Uterine metabolites of 2-month-old versus newborn female Jining Gray goats (Capra hircus), negative-ion LC-MS

Whole uteri were taken from female Jining Gray goats, a Chinese breed known for very early puberty (around 2 months) and sexual maturity at 3–4 months. Uteri collected a few days after birth were compared with uteri from 2-month-old kids, using untargeted methanol extracts analysed by reverse-phase LC-MS in negative ion mode. Between these ages kids move from a milk-only diet toward solid feed, and their gut and rumen microbiota become established.

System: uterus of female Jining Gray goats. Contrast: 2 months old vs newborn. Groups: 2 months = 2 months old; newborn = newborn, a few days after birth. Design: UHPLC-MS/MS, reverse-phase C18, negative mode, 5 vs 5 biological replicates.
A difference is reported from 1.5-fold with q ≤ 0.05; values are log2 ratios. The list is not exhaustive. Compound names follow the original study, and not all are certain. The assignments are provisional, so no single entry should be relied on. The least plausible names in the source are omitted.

Of 143 compounds compared, 1 was higher and none lower in “2 months” than in “newborn”.

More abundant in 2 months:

| Metabolite | Log2 fold change | Consistent replicates |
| --- | --- | --- |
| Indoxyl sulfate | +4.3 | 5/5 |

Indoxyl sulfate is made when gut bacteria break down dietary tryptophan to indole, which the liver then converts to indoxyl and sulfates. Its level in uterine tissue most likely tracks what is circulating in the blood, not local production, so the rise probably reflects the developing gut microbiota and changing diet, not the uterus itself.